**Metabolites annotated in colonic contents of C57BL/6 and Kunming mice**

Colonic contents were collected from inbred C57BL/6 and outbred Kunming (KM) mice of two ages. The mice had drunk one of four kinds of water (mineral, mineralized, purified or tap) for five months. The contents were extracted with methanol–water and profiled by untargeted liquid chromatography–mass spectrometry in both ionization modes. Colonic contents mix host secretions, undigested diet and products of the gut microbiota, so the compounds come from all three sources.

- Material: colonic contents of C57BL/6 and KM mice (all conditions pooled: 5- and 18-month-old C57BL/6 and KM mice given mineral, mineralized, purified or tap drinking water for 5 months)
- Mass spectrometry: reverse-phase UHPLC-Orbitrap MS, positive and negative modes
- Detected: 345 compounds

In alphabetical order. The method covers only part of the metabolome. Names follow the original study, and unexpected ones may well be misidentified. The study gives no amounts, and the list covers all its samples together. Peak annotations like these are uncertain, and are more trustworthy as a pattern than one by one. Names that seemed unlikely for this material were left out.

- 1-Methyladenine
- 1-Methyladenosine
- 1-Methylguanine
- 1-Methylhistamine
- 1-Methylnicotinamide
- 12,13-DiHOME
- 12,13-EpOME
- 12alpha-Hydroxy-3-oxo-5beta-cholanoic acid
- 2-Aminoadipic acid
- 2-Hydroxy-3-methylpentanoic acid
- 2-Hydroxyglutaric acid
- 2-Hydroxyisocaproic acid
- 2-Methylbutyrylcarnitine
- 2-Methylbutyrylglycine
- 2-Oxo-4-methylthiobutanoic acid
- 3,7-Dihydroxy-12-oxocholanoic acid
- 3-Hydroxy-12-oxocholanoic acid
- 3-Hydroxy-3-methylglutaric acid
- 3-Hydroxyanthranilic acid
- 3-Hydroxycinnamic acid
- 3-Oxocholic acid
- 3-Ureidopropionic acid
- 4-Acetamidobutanoic acid
- 4-Aminobenzoic acid
- 4-Ethylphenol
- 4-Guanidinobutanoic acid
- 4-Hydroxybenzoic acid
- 4-Hydroxycinnamic acid
- 4-Hydroxyphenylacetic acid
- 4-Hydroxyphenylpyruvic acid
- 4-Pyridoxic acid
- 5'-Methylthioadenosine
- 5-Aminopentanamide
- 5-Aminopentanoic acid
- 5-Aminovaleric acid betaine
- 5-Hydroxyindoleacetic acid
- 5-Hydroxytryptophan
- 5-Methylcytosine
- 5-Methyluridine
- 6-Ketolithocholic acid
- 7-Ketocholesterol
- 7-Ketodeoxycholic acid
- 7-Ketolithocholic acid
- 7-Methylguanine
- 9,10-DiHOME
- 9-OxoODE
- Acetylglycine
- Adenosine
- Agmatine
- Ala-Glu
- Ala-Gly
- Ala-Ile
- Ala-Leu
- Ala-Met
- Ala-Phe
- Ala-Pro
- Ala-Ser
- Ala-Trp
- Ala-Tyr
- Allantoin
- Arachidic acid
- Arachidonic acid
- Arg-Ile
- Arg-Leu
- Arg-Pro
- Arginine
- Asn-Leu
- Asn-Phe
- Asn-Pro
- Asn-Val
- Asp-Ile
- Asp-Leu
- Asp-Phe
- Aspartic acid
- Azelaic acid
- beta-Sitosterol
- Biotin
- Butyrylglycine
- Caffeic acid
- CAR 12:0
- CAR 16:0
- CAR 4:0
- CAR 4:0;OH
- CAR 5:0
- Carnitine
- Cer 18:1;O2/16:0
- Cer 36:1;O2
- Choline
- Cinnamic acid
- Citric acid
- Citrulline
- Creatine
- Creatinine
- Cyclo(Leu-Pro)
- Cys-Leu
- Cytidine
- Cytosine
- Daidzein
- delta-Guanidinovaleric acid
- Deoxycarnitine
- Deoxycholic acid
- Deoxyguanosine
- Deoxyinosine
- Deoxyuridine
- DG 18:1_18:3
- DG 18:2_18:3
- Dihydrocaffeic acid
- Dihydrodaidzein
- Dihydroferulic acid
- Docosahexaenoic acid
- Enterodiol
- Equol
- Ethylmalonic acid
- FA 18:3
- FA 20:3
- FA 22:5
- FAD
- Ferulic acid
- Formiminoglutamic acid
- Formononetin
- Fumaric acid
- gamma-Glu-Ala
- gamma-Glu-Ile
- gamma-Glu-Leu
- gamma-Glu-Phe
- gamma-Glu-Tyr
- gamma-Glu-Val
- Genistein
- Genistin
- Gln-Ile
- Gln-Leu
- Gln-Phe
- Gln-Pro
- Gln-Thr
- Gln-Val
- Glu-Gln
- Glu-Ile
- Glu-Leu
- Glu-Met
- Glu-Phe
- Glu-Pro
- Glu-Trp
- Glu-Tyr
- Glu-Val
- Glucosamine
- Glucuronic acid
- Glutamic acid
- Glutamine
- Glutarylcarnitine
- Gly-Gln
- Gly-Ile
- Gly-Leu
- Gly-Met
- Gly-Phe
- Gly-Pro
- Gly-Ser
- Gly-Trp
- Gly-Tyr
- Gly-Val
- Glycine
- Glycitein
- Guanidoacetic acid
- Guanosine
- Hexanoylglycine
- Hippuric acid
- His-Ile
- His-Pro
- Histamine
- Hydroxyphenyllactic acid
- Hyodeoxycholic acid
- Hyp-Pro
- Hypoxanthine
- Indole-3-acetic acid
- Indole-3-carboxaldehyde
- Indolelactic acid
- Indoxyl sulfate
- Inosine
- Isocitric acid
- Isodeoxycholic acid
- Ketoleucine
- Kynurenic acid
- Kynurenine
- Leu-Ala
- Leu-Gly
- Leu-Leu
- Leu-Phe
- Leu-Phe or Ile-Phe
- Leu-Pro
- Leucine
- Lithocholic acid
- LPC 14:0
- LPC 16:0
- LPC 16:1
- LPC 18:0
- LPC 18:1
- LPC 18:2
- LPC 18:3
- LPC 20:3
- LPC 20:4
- LPC 22:6
- LPE 16:0
- LPE 16:1
- LPE 18:0
- LPE 18:1
- LPE 18:2
- LPE 20:4
- LPE 22:6
- LPG 16:0
- LPG 18:1
- LPI 18:0
- Lys-Gly
- Lys-Val
- Lysine
- Malic acid
- Met-Glu
- Met-Phe
- Methionine
- Methionine sulfoxide
- MG 16:0
- MG 18:2
- N-Acetylalanine
- N-Acetylarginine
- N-Acetylasparagine
- N-Acetylaspartic acid
- N-Acetylcadaverine
- N-Acetylglucosamine
- N-Acetylglutamic acid
- N-Acetylhistidine
- N-Acetylleucine
- N-Acetylmethionine
- N-Acetylmuramic acid
- N-Acetylneuraminic acid
- N-Acetylphenylalanine
- N-Acetylproline
- N-Acetylputrescine
- N-Acetylthreonine
- N-Acetyltryptophan
- N-Acetyltyrosine
- N-Acetylvaline
- N1-Acetylspermidine
- N2-Acetylornithine
- N6-Acetyllysine
- NAD+
- Nicotinamide
- Nicotinic acid
- Oleoyl ethanolamide
- Ornithine
- Orotic acid
- Oxindole-3-acetic acid
- p-Cresol sulfate
- Pantothenic acid
- PC 16:0_18:2
- PC 18:1_18:2
- PC 34:1
- Phe-Gly
- Phe-Ile
- Phe-Phe
- Phe-Pro
- Phenethylamine
- Phenol sulfate
- Phenylacetic acid
- Phenylalanine
- Phenylpropionylglycine
- Picolinic acid
- Pipecolic acid
- Pro-Arg
- Pro-Asp
- Pro-Hyp
- Pro-Ile
- Pro-Met
- Pro-Pro
- Pro-Thr
- Proline
- Pseudouridine
- Putrescine
- Pyridoxine
- Pyroglutamic acid
- Riboflavin
- Saccharopine
- Ser-Glu
- Ser-Ile
- Ser-Leu
- Ser-Pro
- Ser-Trp
- Ser-Tyr
- Ser-Val
- Serine
- Serotonin
- SM 18:1;O2/16:0
- Soyasaponin I
- SPB 18:0;O2
- Spermine
- Stachyose
- Stercobilin
- Stigmasterol
- Suberic acid
- Taurine
- Taurodeoxycholic acid
- Thiamine
- Thr-Ile
- Thr-Leu
- Thr-Phe
- Thr-Pro
- Thr-Thr
- Thr-Val
- Threonine
- Thymidine
- Thymine
- Tiglylglycine
- Trigonelline
- Trimethylamine N-oxide
- Trp-Gly
- Trp-Ile
- Trp-Leu
- Trp-Pro
- Trp-Thr
- Tryptamine
- Tryptophan
- Tryptophol
- Tyr-Ile
- Tyr-Phe
- Tyr-Pro
- Tyr-Ser
- Tyr-Thr
- Tyramine
- Tyrosine
- UDP-N-acetylglucosamine
- Uracil
- Uric acid
- Uridine
- Urobilin
- Val-Glu
- Val-Gly
- Val-Ile
- Val-Leu
- Val-Met
- Val-Pro
- Val-Thr
- Val-Trp
- Val-Tyr
- Val-Val
- Vanillic acid
- Xanthine
- Xanthosine
- Xanthurenic acid

Microbial processing is prominent in the list. It includes secondary bile acids such as deoxycholic, lithocholic and hyodeoxycholic acid, and tryptophan products such as indole-3-acetic acid, indolelactic acid and indoxyl sulfate. Soy isoflavones (daidzein, genistein, formononetin) appear with their bacterial products equol and dihydrodaidzein, and stachyose and soyasaponin I are also listed; all of these reflect a soy-containing chow rather than host metabolism. The many dipeptides probably come from protein digestion in the gut.